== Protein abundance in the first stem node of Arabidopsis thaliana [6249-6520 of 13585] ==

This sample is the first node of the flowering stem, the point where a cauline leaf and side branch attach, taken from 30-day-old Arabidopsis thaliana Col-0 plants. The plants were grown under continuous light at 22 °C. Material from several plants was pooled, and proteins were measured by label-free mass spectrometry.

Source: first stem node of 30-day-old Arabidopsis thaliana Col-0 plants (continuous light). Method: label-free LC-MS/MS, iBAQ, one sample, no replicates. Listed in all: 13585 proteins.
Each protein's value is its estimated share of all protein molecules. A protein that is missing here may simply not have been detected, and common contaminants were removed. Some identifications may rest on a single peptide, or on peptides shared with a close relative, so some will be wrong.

Nuclear speckle RNA-binding protein A (NSRA) [A1A6K6]: 7 ppm; Lon protease homolog 2, peroxisomal (LON2) [O64948]: 7 ppm; Peroxisomal membrane protein 11A (PEX11A) [Q9FZF1]: 7 ppm; Putative LEA protein (At3g50790) [AT3G50790]: 7 ppm; DNA topoisomerase 1 alpha (TOP1A) [P30181]: 7 ppm; Small acidic-like protein (At3g02220) [AT3G02220]: 7 ppm; Leucine-rich repeat extensin-like protein 2 (LRX2) [O48809]: 7 ppm; Amino acid permease 2 (AAP2) [Q38967]: 7 ppm; Receptor-kinase isolog (At1g10850) [AT1G10850]: 7 ppm; GDSL esterase/lipase At5g55050 (At5g55050) [Q9FIA1]: 7 ppm; Probable histone H2A.2 (At3g20670) [Q9LHQ5]: 7 ppm; Pumilio homolog 24 (APUM24) [Q9LRZ3]: 7 ppm; Regulator of nonsense transcripts UPF2 (UPF2) [F4IUX6]: 7 ppm; Probable methyltransferase PMT7 (At5g04060) [Q9LZA4]: 7 ppm; Protein TRIGALACTOSYLDIACYLGLYCEROL 4, chloroplastic (TGD4) [Q9M903]: 7 ppm; E3 ubiquitin-protein ligase AIP2 (AIP2) [Q8RXD3]: 7 ppm; Mitogen-activated protein kinase kinase 3 (MKK3) [O80396]: 7 ppm; Dihydroflavonol 4-reductase (DFRA) [P51102]: 7 ppm; High-affinity nitrate transporter 3.1 (NRT3.1) [Q9FGS5]: 7 ppm; Eukaryotic initiation factor 4A-3 (TIF4A-3) [Q9CAI7]: 7 ppm; DUF1995 domain protein, putative (DUF1995) (At5g27560) [AT5G27560]: 7 ppm; Protein NAR1 (NAR1) [Q94CL6]: 7 ppm; Pentatricopeptide repeat-containing protein At3g28660 (PCMP-E80) [Q9LJI9]: 7 ppm; S-adenosyl-L-methionine-dependent methyltransferases superfamily protein (At3g60910) [AT3G60910]: 6.9 ppm; MAP3K epsilon protein kinase 1 (M3KE1) [Q9LJD8]: 6.9 ppm; Probable glucose-1-phosphate adenylyltransferase large subunit, chloroplastic (At2g21590) [Q9SIK1]: 6.9 ppm; SMP-LTD domain-containing protein (At1g73200) [AT1G73200]: 6.9 ppm.
Pre-mRNA-processing protein 40C (PRP40C) [Q9LT25]: 6.9 ppm; Calcium-dependent protein kinase 6 (CPK6) [Q38872]: 6.9 ppm; WEB family protein At3g02930, chloroplastic (At3g02930) [Q9M8T5]: 6.9 ppm; (thale cress) hypothetical protein (At5g49400) [AT5G49400]: 6.9 ppm; Bifunctional fucokinase/GDP-fucose pyrophosphorylase (FKGP) [Q9LNJ9]: 6.9 ppm; Protein HYPER-SENSITIVITY-RELATED 4 (HSR4) [Q8VZG2]: 6.9 ppm; J domain-containing protein (At3g08910) [AT3G08910]: 6.9 ppm; Probable protein phosphatase 2C 55 (At4g16580) [Q9SUK9]: 6.9 ppm; Inactive GDSL esterase/lipase-like protein 25 (MVP1) [Q7XA74]: 6.9 ppm; GDSL esterase/lipase At2g30220 (At2g30220) [O22918]: 6.9 ppm; BRCC36B [AT3G06820]: 6.9 ppm; Beta-hexosaminidase 2 (HEXO2) [Q9SYK0]: 6.9 ppm; (thale cress) hypothetical protein (At1g52420) [AT1G52420]: 6.9 ppm; THO complex subunit 5B (THO5B) [F4K4J0]: 6.9 ppm; Probable inactive ATP-dependent zinc metalloprotease FTSHI 4, chloroplastic (FTSHI4) [F4KF14]: 6.9 ppm; Calcium-binding EF hand family protein (At5g28830) [AT5G28830]: 6.9 ppm; AT3G61980: 6.9 ppm; Uncharacterized protein (At3g50370) [AT3G50370]: 6.9 ppm; At3g27610 (At3g27610) [AT3G27610]: 6.9 ppm; 1-aminocyclopropane-1-carboxylate oxidase homolog 4 (At1g03400) [Q94A78]: 6.9 ppm; Calcium-transporting ATPase 4, plasma membrane-type (ACA4) [O22218]: 6.9 ppm; DDB1- and CUL4-associated factor homolog 1 (DCAF1) [Q9M086]: 6.9 ppm; Probable serine/threonine-protein kinase PBL1 (PBL1) [Q8H186]: 6.9 ppm; UDP-D-xylose:L-fucose alpha-1,3-D-xylosyltransferase MGP4 (MGP4) [Q9M146]: 6.9 ppm; Uncharacterized protein (At5g19151) [AT5G19151]: 6.9 ppm; Uncharacterized calcium-binding protein At1g02270 (At1g02270) [O81916]: 6.9 ppm; E3 ubiquitin-protein ligase PRT6 (PRT6) [F4KCC2]: 6.9 ppm.
Protein DOWNY MILDEW RESISTANCE 6 (DMR6) [Q9FLV0]: 6.9 ppm; CBL-interacting serine/threonine-protein kinase 8 (CIPK8) [Q9STV4]: 6.9 ppm; Uncharacterized protein At2g26110 (At2g26110) [AT2G26110]: 6.8 ppm; Serine carboxypeptidase-like 10 (SCPL10) [O64810]: 6.8 ppm; Uncharacterized protein At5g01610 (At5g01610) [Q9M015]: 6.8 ppm; Pectin lyase-like superfamily protein (At3g06770) [AT3G06770]: 6.8 ppm; Zinc-binding dehydrogenase family protein (At1g65560) [AT1G65560]: 6.8 ppm; Serine/threonine-protein kinase STY8 (STY8) [O22558]: 6.8 ppm; Casein kinase 1-like protein 8 (CKL8) [Q9LSX4]: 6.8 ppm; Cytochrome b561 and DOMON domain-containing protein At2g04850 (At2g04850) [Q9SJ74]: 6.8 ppm; T7N9.21 (At1g27150) [AT1G27150]: 6.8 ppm; Brefeldin A-inhibited guanine nucleotide-exchange protein 1 (BIG1) [F4JSZ5]: 6.8 ppm; Uncharacterized membrane protein At3g27390 (At3g27390) [Q8GUM4]: 6.8 ppm; (thale cress) hypothetical protein (At5g44860) [AT5G44860]: 6.8 ppm; Ubiquitin carboxyl-terminal hydrolase 10 (UBP10) [Q9ZSB5]: 6.8 ppm; F23A5.30 protein (At1g80940) [AT1G80940]: 6.8 ppm; Rhamnogalacturonate lyase family protein (At4g24430) [AT4G24430]: 6.8 ppm; HXXXD-type acyl-transferase family protein (At3g50270) [AT3G50270]: 6.8 ppm; Casein kinase 1-like protein 5 (CKL5) [Q9ZUP4]: 6.8 ppm; Protein NEDD1 (NEDD1) [B3H5K9]: 6.8 ppm; Regulator of chromosome condensation (RCC1) family protein (At4g14368) [AT4G14368]: 6.8 ppm; Peptidyl-prolyl cis-trans isomerase CYP59 (CYP59) [Q6Q151]: 6.8 ppm; (thale cress) hypothetical protein (At3g03500) [AT3G03500]: 6.8 ppm; AT1G03830: 6.8 ppm; Serine acetyltransferase 2 (SAT2) [Q8S895]: 6.8 ppm; Beclin-1-like protein (ATG6) [Q9M367]: 6.8 ppm; PRA1 family protein B3 (PRA1B3) [Q9FLB6]: 6.8 ppm.
N-terminal acetyltransferase B complex auxiliary subunit NAA25 (NAA25) [F4KEY9]: 6.7 ppm; At3g28670 (At3g28670) [AT3G28670]: 6.7 ppm; N6-mAMP deaminase (MAPDA) [Q8LPL7]: 6.7 ppm; Glutamate racemase (At3g19550) [AT3G19550]: 6.7 ppm; AP-1 complex subunit mu-1 (AP1M1) [Q9SAC9]: 6.7 ppm; Nucleoporin protein Ndc1-Nup protein (At1g73240) [AT1G73240]: 6.7 ppm; Nudix hydrolase 16, mitochondrial (NUDT16) [Q9LHK1]: 6.7 ppm; Coatomer subunit zeta-2 (At3g09800) [Q84LG4]: 6.7 ppm; Expansin-like B1 (EXLB1) [O23547]: 6.7 ppm; Uncharacterized protein (At2g15590) [AT2G15590]: 6.7 ppm; At1g51540 (At1g51540) [AT1G51540]: 6.7 ppm; Translocase of chloroplast 120, chloroplastic (TOC120) [Q9LUS2]: 6.7 ppm; Expansin-A10 (EXPA10) [Q9LDR9]: 6.7 ppm; Peroxisome biogenesis protein 19-1 (PEX19-1) [Q9SRQ3]: 6.7 ppm; UDP-glycosyltransferase 72B3 (UGT72B3) [Q9LNI1]: 6.7 ppm; MICOS complex subunit Mic10 (At1g72170) [AT1G72170]: 6.7 ppm; GDP-Man:Man(3)GlcNAc(2)-PP-Dol alpha-1,2-mannosyltransferase (ALG11) [Q9XEE9]: 6.7 ppm; Polyadenylate-binding protein-interacting protein 3 (CID3) [Q8L793]: 6.7 ppm; Glycerol-3-phosphate 2-O-acyltransferase 4 (GPAT4) [Q9LMM0]: 6.7 ppm; GYF domain-containing protein (At1g27430) [AT1G27430]: 6.7 ppm; Leucine-rich repeat receptor-like serine/threonine/tyrosine-protein kinase SOBIR1 (SOBIR1) [Q9SKB2]: 6.7 ppm; Probable sodium/metabolite cotransporter BASS6, chloroplastic (BASS6) [Q8VYY4]: 6.7 ppm; Myosin heavy chain-like protein (At5g59210) [AT5G59210]: 6.7 ppm; Crooked neck protein, putative / cell cycle protein (At5g41770) [AT5G41770]: 6.7 ppm; Calmodulin-binding receptor-like cytoplasmic kinase 3 (CRCK3) [Q9ASQ5]: 6.7 ppm; Probable transcription factor At1g11510 (At1g11510) [C0SUU6]: 6.7 ppm; AT3g04650/F7O18_13 (At3g04650) [AT3G04650]: 6.7 ppm.
BTB/POZ domain-containing protein POB1 (POB1) [Q9FPW6]: 6.7 ppm; Cold-responsive protein kinase 1 (CRPK1) [Q93YN1]: 6.7 ppm; Reticulon-like protein B14 (RTNLB14) [A2RVT6]: 6.7 ppm; (thale cress) hypothetical protein (At1g16520) [AT1G16520]: 6.7 ppm; Alpha-1,2-mannosyltransferase ALG9 (ALG9) [Q9FZ49]: 6.7 ppm; KH domain-containing protein At4g26480 (At4g26480) [Q0WLR1]: 6.7 ppm; Anaphase-promoting complex subunit 7 (APC7) [Q8VY89]: 6.7 ppm; Probable sugar phosphate/phosphate translocator At1g12500 (At1g12500) [Q9LDH3]: 6.7 ppm; FAM192A/Fyv6 N-terminal domain-containing protein (At3g62140) [AT3G62140]: 6.6 ppm; Protein PIR (PIR) [Q5S2C3]: 6.6 ppm; Arabinosyltransferase XEG113 (XEG113) [Q8VXZ5]: 6.6 ppm; Exocyst complex component SEC5B (SEC5B) [F4HWE6]: 6.6 ppm; Photosystem I assembly protein Ycf3 (ycf3) [P61843]: 6.6 ppm; VQ motif-containing protein 22 (VQ22) [Q9LIE6]: 6.6 ppm; 3-dehydrosphinganine reductase TSC10A (TSC10A) [Q0WRJ2]: 6.6 ppm; Uncharacterized protein (At5g25590) [AT5G25590]: 6.6 ppm; (thale cress) hypothetical protein (At1g69680) [AT1G69680]: 6.6 ppm; Transcription factor bHLH79 (BHLH79) [Q9LV17]: 6.6 ppm; Factor of DNA methylation 1 (FDM1) [Q9S9P3]: 6.6 ppm; Nuclear pore complex protein NUP88 (NUP88) [Q9FFK6]: 6.6 ppm; Zinc finger CCCH domain-containing protein 6 (At1g19860) [Q56XU4]: 6.6 ppm; Probable membrane metalloprotease ARASP2, chloroplastic (ARASP2) [O23053]: 6.6 ppm; NAD-dependent protein deacylase SRT2 (SRT2) [Q94AQ6]: 6.6 ppm; Indole-3-acetaldehyde oxidase (AAO2) [Q7G192]: 6.6 ppm; Glycine-rich RNA-binding protein 4, mitochondrial (RBG4) [Q9LIS2]: 6.6 ppm; AT2G17930: 6.6 ppm; Uncharacterized protein At5g11600 (At5g11600) [AT5G11600]: 6.6 ppm.
Nuclear poly(A) polymerase 1 (PAPS1) [Q9LMT2]: 6.6 ppm; AT4G38420 protein (At4g38420) [AT4G38420]: 6.6 ppm; Rubisco methyltransferase family protein (At3g07670) [AT3G07670]: 6.6 ppm; Succinate dehydrogenase subunit 4, mitochondrial (SDH4) [Q941A0]: 6.6 ppm; Anthocyanidin 3-O-glucoside 2'''-O-xylosyltransferase (A3G2XYLT) [Q9LVW3]: 6.6 ppm; AT3g05760/F10A16_5 (At3g05760) [AT3G05760]: 6.6 ppm; Mannosyl-oligosaccharide glucosidase GCS1 (GCS1) [F4HTM3]: 6.6 ppm; Large ribosomal subunit protein uL30m (At5g55140) [AT5G55140]: 6.6 ppm; Diacylglycerol kinase 1 (DGK1) [Q39017]: 6.6 ppm; Paired amphipathic helix protein Sin3-like 2 (SNL2) [Q9LFQ3]: 6.6 ppm; AT1G76590 protein (At1g76590) [AT1G76590]: 6.6 ppm; Protein MULTIPLE CHLOROPLAST DIVISION SITE 1 (MCD1) [Q8GWA7]: 6.6 ppm; At1g64850/F13O11_15 (At1g64850) [AT1G64850]: 6.6 ppm; Cellulose synthase-like protein D3 (CSLD3) [Q9M9M4]: 6.6 ppm; Ypt/Rab-GAP domain of gyp1p superfamily protein (At3g55020) [AT3G55020]: 6.5 ppm; Biotin--protein ligase 1, chloroplastic (HCS1) [Q9SL92]: 6.5 ppm; Protein phosphatase 2C 7 (HAB2) [Q9LNP9]: 6.5 ppm; At1g55840/F14J16_2 (At1g55840) [AT1G55840]: 6.5 ppm; Elongator complex protein 3 (HAG3) [Q93ZR1]: 6.5 ppm; Factor of DNA methylation 2 (FDM2) [F4JH53]: 6.5 ppm; O-fucosyltransferase 30 (OFUT30) [Q1JPM5]: 6.5 ppm; UNC93-like protein 3 (At3g09470) [Q94AA1]: 6.5 ppm; Expressed protein (At2g26680) [AT2G26680]: 6.5 ppm; Sm-like protein LSM6A (LSM6A) [Q9M1Z3]: 6.5 ppm; Photosystem II D1 precursor processing protein PSB27-H2, chloroplastic (PSB27-2) [Q9ZVZ9]: 6.5 ppm; Myosin-binding protein 1 (MYOB1) [F4HXQ7]: 6.5 ppm; rRNA biogenesis protein RRP5 (RRP5) [F4J8K6]: 6.5 ppm.
1-acyl-sn-glycerol-3-phosphate acyltransferase (At1g64355) [AT1G64355]: 6.5 ppm; Pentatricopeptide repeat-containing protein At2g15690, mitochondrial (PCMP-H66) [Q9ZQE5]: 6.5 ppm; Villin-1 (VLN1) [O81643]: 6.5 ppm; starch synthase (At5g65685) [AT5G65685]: 6.5 ppm; Membrane protein of ER body-like protein (MEBL) [Q8LPT3]: 6.5 ppm; Probable transmembrane ascorbate ferrireductase 3 (CYB561C) [Q67ZF6]: 6.5 ppm; Nuclear pore complex protein NUP1 (NUP1) [Q9CAF4]: 6.5 ppm; Pre-mRNA-splicing factor ATP-dependent RNA helicase DEAH1 (ESP3) [Q8VY00]: 6.5 ppm; Transmembrane 9 superfamily member 6 (TMN6) [Q9C720]: 6.5 ppm; MACPF domain-containing protein NSL1 (NSL1) [Q9SGN6]: 6.5 ppm; Nuclear pore complex protein NUP133 (NUP133) [F4IGA5]: 6.5 ppm; Probable CCR4-associated factor 1 homolog 7 (CAF1-7) [Q9SKZ2]: 6.5 ppm; Probable transmembrane GTPase FZO-like, chloroplastic (FZL) [Q1KPV0]: 6.5 ppm; Transcription elongation factor SPT4 homolog 2 (At5g63670) [Q94C60]: 6.5 ppm; Sialyltransferase-like protein 2 (SIA2) [Q8RY00]: 6.5 ppm; Protein NUCLEAR FUSION DEFECTIVE 2 (NFD2) [Q9FYL8]: 6.5 ppm; Xyloglucan galactosyltransferase MUR3 (MUR3) [Q7XJ98]: 6.5 ppm; TPR2 [AT1G04130]: 6.5 ppm; DUF7734 domain-containing protein (At2g01755) [AT2G01755]: 6.5 ppm; Chaperone DnaJ-domain superfamily protein (At5g22080) [AT5G22080]: 6.5 ppm; (thale cress) hypothetical protein (At5g63280) [AT5G63280]: 6.5 ppm; G-type lectin S-receptor-like serine/threonine-protein kinase SD1-1 (SD11) [O81833]: 6.5 ppm; Small ribosomal subunit protein mS86 (rPPR1) (PPR336) [Q8LE47]: 6.4 ppm; Cytochrome B5-like protein (CB5LP) [O22704]: 6.4 ppm; Protein trichome birefringence-like 41 (TBL41) [F4IWA8]: 6.4 ppm; Phosphoglycerate mutase family protein (At5g62840) [AT5G62840]: 6.4 ppm; Microtubule-associated protein 70-2 (MAP70.2) [Q8L7S4]: 6.4 ppm.
ESCRT-related protein CHMP1A (CHMP1A) [Q8LE58]: 6.4 ppm; Probable choline kinase 1 (CK1) [Q9M9H6]: 6.4 ppm; Nuclear transcription factor Y subunit B-1 (NFYB1) [Q9SLG0]: 6.4 ppm; Choline transporter-like protein (At4g38640) [AT4G38640]: 6.4 ppm; Protein RRC1 (RRC1) [Q9C5J3]: 6.4 ppm; Probable glucuronoxylan glucuronosyltransferase IRX7 (IRX7) [Q9ZUV3]: 6.4 ppm; Uncharacterized protein At5g13720 (At5g13720) [AT5G13720]: 6.4 ppm; PRA1 family protein F4 (PRA1F4) [Q9LIC7]: 6.4 ppm; Uncharacterized protein At5g57000 (At5g57000) [AT5G57000]: 6.4 ppm; (thale cress) hypothetical protein (At3g51010) [AT3G51010]: 6.4 ppm; Arogenate dehydratase/prephenate dehydratase 2, chloroplastic (ADT2) [Q9SSE7]: 6.4 ppm; Protein trichome birefringence-like 14 (TBL14) [Q0WPS0]: 6.4 ppm; ADP-ribosylation factor-like protein 8c (ARL8C) [Q8W4C8]: 6.4 ppm; AAA+ ATPase domain-containing protein (At5g16930) [AT5G16930]: 6.4 ppm; Putative UDP-glucuronate:xylan alpha-glucuronosyltransferase 3 (GUX3) [Q8W4A7]: 6.4 ppm; T20H2.25 protein (At1g19960) [AT1G19960]: 6.4 ppm; Splicing factor 3B subunit 6-like protein (At5g12190) [Q9FMP4]: 6.4 ppm; Transcriptional elongation regulator MINIYO (IYO) [Q8GYU3]: 6.4 ppm; Ubiquinol oxidase 1b, mitochondrial (AOX1B) [O23913]: 6.4 ppm; DExH-box ATP-dependent RNA helicase DExH1 (At2g35920) [F4ILR7]: 6.4 ppm; Quinoprotein amine dehydrogenase, beta chain-like RIC1-like guanyl-nucleotide exchange factor (At3g61480) [AT3G61480]: 6.4 ppm; PX domain-containing protein EREL1 (EREL1) [F4JTJ2]: 6.4 ppm; Protein KINESIN LIGHT CHAIN-RELATED 3 (KLCR3) [F4HSX9]: 6.4 ppm; Probable polyamine transporter At1g31830 (At1g31830) [Q9C6S5]: 6.4 ppm; Protein phosphatase 2C 16 (HAB1) [Q9CAJ0]: 6.4 ppm; Jasmonate O-methyltransferase (JMT) [Q9AR07]: 6.4 ppm; (thale cress) hypothetical protein (At1g27100) [AT1G27100]: 6.4 ppm.
Sugar transport protein 13 (STP13) [Q94AZ2]: 6.4 ppm; Zinc finger CCCH domain-containing protein 24 (At2g28450) [Q8L7S3]: 6.4 ppm; Probable aldo-keto reductase 3 (At1g60690) [O22707]: 6.4 ppm; Uncharacterized protein (At4g23885) [AT4G23885]: 6.4 ppm; Lipoyl synthase, mitochondrial (LIP1) [Q9ZWT1]: 6.4 ppm; UDP-glucose 4-epimerase 5 (UGE5) [Q9SN58]: 6.4 ppm; Transcription factor MYB21 (MYB21) [Q9LK95]: 6.4 ppm; Berberine bridge enzyme-like 22 (FAD-OXR) [Q9SUC6]: 6.4 ppm; Nicotinamidase 2 (NIC2) [Q9FMX7]: 6.4 ppm; (thale cress) hypothetical protein (At4g05220) [AT4G05220]: 6.4 ppm; Delta(12)-fatty-acid desaturase (FAD2) [P46313]: 6.4 ppm; Transducin/WD40 repeat-like superfamily protein (At1g20540) [AT1G20540]: 6.4 ppm; Peroxisomal membrane 22 kDa (Mpv17/PMP22) family protein (At3g24570) [AT3G24570]: 6.4 ppm; Bifunctional UDP-glucose 4-epimerase and UDP-xylose 4-epimerase 3 (UGE3) [Q8LDN8]: 6.4 ppm; Phosphatidate cytidylyltransferase, mitochondrial (At3g47630) [AT3G47630]: 6.4 ppm; CTP synthase (At1g30820) [AT1G30820]: 6.3 ppm; At4g13500 (At4g13500) [AT4G13500]: 6.3 ppm; Phospholipid scramblase (At2g04940) [AT2G04940]: 6.3 ppm; Protein TONNEAU 1a (TON1A) [Q9FQ25]: 6.3 ppm; F5D14.24 protein (At1g32460) [AT1G32460]: 6.3 ppm; At1g65000 (At1g65000) [AT1G65000]: 6.3 ppm; MA3 DOMAIN-CONTAINING TRANSLATION REGULATORY FACTOR 2 (MRF2) [O80548]: 6.3 ppm; AT3G49880: 6.3 ppm; Ferrochelatase-1, chloroplastic/mitochondrial (FC1) [P42043]: 6.3 ppm; (thale cress) hypothetical protein (At4g25770) [AT4G25770]: 6.3 ppm; Iron-sulfur protein required for NADH dehydrogenase, mitochondrial (INDH) [O49472]: 6.3 ppm; Probable rRNA-processing protein EBP2 homolog (EBP2) [Q9LUJ5]: 6.3 ppm.
Glucose-induced degradation-like protein (At2g37680) [AT2G37680]: 6.3 ppm; Kinesin-like protein KIN-14N (KIN14N) [P46875]: 6.3 ppm; Protein WALLS ARE THIN 1 (WAT1) [Q94AP3]: 6.3 ppm; CBL-interacting serine/threonine-protein kinase 24 (CIPK24) [Q9LDI3]: 6.3 ppm; Endonuclease/exonuclease/phosphatase domain-containing protein (At4g30900) [AT4G30900]: 6.3 ppm; C2 and GRAM domain-containing protein At1g03370 (At1g03370) [Q9ZVT9]: 6.3 ppm; Uncharacterized protein AT4g22270 (At4g22270) [AT4G22270]: 6.3 ppm; At1g69980 (At1g69980) [AT1G69980]: 6.3 ppm; CDPK-related kinase 1 (CRK1) [O80673]: 6.3 ppm; Exocyst subunit Exo70 family protein (At3g14090) [AT3G14090]: 6.3 ppm; Membrane metalloprotease ARASP, chloroplastic (ARASP) [O80885]: 6.3 ppm; V-SNARE coiled-coil homology domain-containing protein (At5g05570) [AT5G05570]: 6.3 ppm; DEAD-box ATP-dependent RNA helicase 42 (RH42) [Q8H0U8]: 6.3 ppm; Ubiquitin carboxyl-terminal hydrolase 5 (UBP5) [O22207]: 6.3 ppm; F18O14.9 (At1g19370) [AT1G19370]: 6.3 ppm; Dynamin-like protein ARC5 (ARC5) [Q84N64]: 6.3 ppm; Glycerol-3-phosphate dehydrogenase [NAD(+)] 2, chloroplastic (GLY1) [Q949Q0]: 6.3 ppm; ERAD-associated E3 ubiquitin-protein ligase HRD1A (HRD1A) [Q9LW77]: 6.3 ppm; AT-rich interactive domain-containing protein 3 (ARID3) [Q940Y3]: 6.3 ppm; Protein RETICULATA-RELATED 1, chloroplastic (RER1) [Q9FGP9]: 6.3 ppm; Patatin (At1g33270) [AT1G33270]: 6.3 ppm; Histone deacetylase 2 (HDA2) [Q944K3]: 6.3 ppm; Uncharacterized protein At4g14200 (At4g14200) [AT4G14200]: 6.3 ppm; DEAD-box ATP-dependent RNA helicase 12 (RH12) [Q9M2E0]: 6.3 ppm; Ras-related protein RABH1e (RABH1E) [Q9LFT9]: 6.3 ppm; Marker for oxidative stress response protein (At2g21640) [AT2G21640]: 6.3 ppm; ATP-dependent 6-phosphofructokinase 2 (PFK2) [Q9FIK0]: 6.3 ppm.
Uncharacterized protein At1g32520 (At1g32520) [AT1G32520]: 6.3 ppm; tRNA (adenine(58)-N(1))-methyltransferase (At5g14600) [AT5G14600]: 6.2 ppm.